# Polar root exudate metabolites of field-grown false oat-grass (Arrhenatherum elatius)

False oat-grass, a tall meadow grass, was planted into established grassland plots in three German regions and harvested after roughly three months. The washed, intact roots of each plant were left in water for two hours. The compounds they released were then profiled by gas chromatography–mass spectrometry after silylation.

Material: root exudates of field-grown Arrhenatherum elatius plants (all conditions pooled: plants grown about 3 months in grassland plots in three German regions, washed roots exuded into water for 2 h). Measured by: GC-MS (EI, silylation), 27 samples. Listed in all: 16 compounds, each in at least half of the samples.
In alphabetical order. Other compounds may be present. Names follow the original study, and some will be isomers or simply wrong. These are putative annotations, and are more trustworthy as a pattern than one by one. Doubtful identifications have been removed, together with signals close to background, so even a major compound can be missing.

Adenine [seen in 21 of 27]
Adenosine [seen in 20 of 27]
beta-Alanine [seen in 22 of 27]
Digalactosylglycerol [seen in 22 of 27]
FA 18:2 [seen in 14 of 27]
GABA
Gluconic acid
Methionine [seen in 18 of 27]
Ornithine or Citrulline [seen in 18 of 27]
Phosphoenolpyruvic acid [seen in 15 of 27]
Pinitol [seen in 22 of 27]
Rhamnose [seen in 22 of 27]
scyllo-Inositol [seen in 20 of 27]
Shikimic acid [seen in 26 of 27]
Tyrosine [seen in 24 of 27]
Xylitol [seen in 18 of 27]

Alongside sugars, cyclitols and gluconic acid, this grass's exudate contains several amino acids (methionine, tyrosine, GABA, beta-alanine) and the glycolytic intermediate phosphoenolpyruvate. Digalactosylglycerol, the backbone of a common plastid membrane lipid, is also detected, and it may come partly from root cells damaged during lifting.